Nemamide biosynthetic intermediates in Caenorhabditis elegans pathway mutants

Nemamides are hybrid polyketide–nonribosomal peptides made in the canal-associated neurons of C. elegans by two megasynthetases, the polyketide synthase PKS-1 and the nonribosomal peptide synthetase NRPS-1. Whole worms carrying a point mutation that inactivates the terminal thioesterase domain of NRPS-1, or a mutation in nemt-1, another gene the pathway needs, were grown in axenic culture. Their ethanol extracts were partially purified by silica and resin chromatography, following the characteristic triene/tetraene UV signature, and identified by high-resolution LC–MS/MS. The list names the compounds found, not their amounts.

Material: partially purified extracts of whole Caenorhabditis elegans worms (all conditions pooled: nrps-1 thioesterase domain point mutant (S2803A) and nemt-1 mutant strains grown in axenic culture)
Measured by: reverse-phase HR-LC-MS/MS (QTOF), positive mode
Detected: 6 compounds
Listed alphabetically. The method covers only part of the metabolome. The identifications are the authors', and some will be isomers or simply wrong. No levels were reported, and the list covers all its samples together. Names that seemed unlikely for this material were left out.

(3-(3-Amino-5-hydroxy-7-methoxyoctadeca-8,10,12-trienamido)propanoyl)asparagine
(3-(3-Amino-5-hydroxy-7-methoxyoctadeca-8,10,12-trienamido)propanoyl)asparaginylasparagine
2,2',2''-(11-(2,4-Dihydroxypentadeca-5,7,9-trien-1-yl)-3,6,9,13,17-pentaoxo-1,4,7,10,14-pentaazacycloheptadecane-2,5,8-triyl)triacetamide
3-(3-Amino-5-hydroxy-7-methoxyoctadeca-8,10,12-trienamido)propanoic acid
3-Amino-5,7-dihydroxyoctadeca-8,10,12-trienoic acid
3-Amino-5-hydroxy-7-methoxyoctadeca-8,10,12-trienoic acid

The compounds form a stepwise series built on one C18 polyketide amino acid chain: the bare chain, then the chain extended with β-alanine, with β-alanine plus one asparagine, and with β-alanine plus two asparagines. The desmethyl forms carry a hydroxyl where the other intermediates have a methoxy group, and they include a desmethyl cyclic nemamide. Because the extracts were enriched for these polyene compounds, this is a targeted set of pathway intermediates and not a survey of worm metabolism.